**Lipids of colonic mesenteric fat from wild-type Wuzhishan pigs (positive-ion mode)**

Mesenteric adipose tissue next to the colon was collected from adult female Wuzhishan miniature pigs after a 24-hour fast. Mesenteric fat is a visceral depot that drains into the portal circulation. Lipids were extracted with methyl tert-butyl ether and analysed by C30 reversed-phase LC-MS in positive-ion mode. These animals served as wild-type controls in a study of pigs lacking apolipoprotein E and the LDL receptor.

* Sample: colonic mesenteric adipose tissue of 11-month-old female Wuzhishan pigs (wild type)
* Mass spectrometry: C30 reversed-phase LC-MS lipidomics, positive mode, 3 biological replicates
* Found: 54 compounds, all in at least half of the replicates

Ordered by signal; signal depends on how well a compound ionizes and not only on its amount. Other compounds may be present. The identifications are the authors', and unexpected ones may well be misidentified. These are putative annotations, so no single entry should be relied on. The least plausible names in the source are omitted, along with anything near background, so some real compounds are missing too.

* TG 18:2_18:2_18:2
* TG 16:1_18:1_18:1
* TG 16:0_18:1_18:1
* TG 18:1_18:2_18:2
* TG 18:0_18:2_18:2
* TG 18:2_18:2_18:3
* TG 16:1_16:1_18:1
* TG 16:1_16:1_18:0
* PC 18:0_18:2
* TG 16:0_16:1_16:1
* TG 17:0_18:1_18:1
* TG 17:1_18:1_18:1
* TG 18:2_18:2_20:1
* TG 16:0_16:0_18:1
* TG 17:1_18:1_18:2
* DG 18:1_18:2
* DG 16:0_18:0
* DG 18:2_18:2
* SM 18:1;O2/16:0
* DG 16:0_16:0
* PE P-18:0_20:4
* SM 18:1;O2/18:0
* SM 18:1;O2/20:0
* DG 18:0_18:0
* PI 18:0_20:4
* Cer 18:1;O2/16:0
* GlcCer 18:1;O2/22:0
* Cer 18:1;O2/18:0
* TG 16:0_16:0_17:0
* Cer 18:1;O2/22:0
* Sphinganine
* Cer 18:1;O2/23:0
* PE P-18:0/22:4
* PS 18:0_20:4
* LPG 16:0
* LPC 18:1
* PC 14:0_18:2
* Palmitoylethanolamide
* LPC P-18:0
* LPC 20:4
* LPE 20:4
* LPE P-16:0
* LPC P-16:0
* CAR 14:0
* LPC P-18:1
* CE 18:1
* CAR 16:1
* LPC 18:3
* LPG 18:0
* CAR 2:0
* CAR 14:1
* LPC 16:1
* CE 18:0
* 2-Methylbutyrylcarnitine

The most intense species are triacylglycerols of C16 and C18 fatty acids, as expected for storage fat. Smaller signals come from diacylglycerols, phosphatidylcholine, sphingomyelins, ceramides and lysophospholipids. Because ionization differs between classes, intensities are not direct measures of abundance.